TG 14:0_16:0_18:2

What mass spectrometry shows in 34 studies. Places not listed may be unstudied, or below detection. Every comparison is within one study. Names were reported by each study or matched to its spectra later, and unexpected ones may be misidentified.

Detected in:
* blood plasma (Homo sapiens); 5 studies
* liver (Mus musculus); 4 studies
* heart (Mus musculus); 3 studies
* blood serum (Homo sapiens); 2 studies
* blood plasma (Mus musculus); 2 studies
* coelomic fluid (Azumapecten farreri); 1 study
* lung (Canis lupus familiaris); 1 study
* lung (Canis lupus familiaris with Toxocara canis); 1 study
* seed (Coffea arabica); 1 study
* kidney marrow (Danio rerio); 1 study
* peripheral blood mononuclear cells (Homo sapiens); 1 study
* HEC-1-B cells (Homo sapiens); 1 study
* breast milk (Homo sapiens); 1 study
* gingiva (Homo sapiens); 1 study
* corpus callosum (Homo sapiens); 1 study
* PANC-1 cells (Homo sapiens); 1 study
* skin wound (Mus musculus); 1 study
* skin (Mus musculus); 1 study
* milk (Mus musculus); 1 study
* kidney (Mus musculus); 1 study
* colon contents (Mus musculus); 1 study
* colon contents (Mus musculus with Trichinella spiralis); 1 study
* backfat (Sus scrofa); 1 study
* liver (Sus scrofa); 1 study
* larva (Tenebrio molitor); 1 study

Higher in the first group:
* interscapular brown adipose tissue of mice; high-MUFA diet vs low-fat diet, both under cold exposure with calorie restriction: 3.4-fold (n=5)

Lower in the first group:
* serum of adult COVID-19 patients without major comorbidities; fatal vs asymptomatic COVID-19: 2.4-fold (n=16)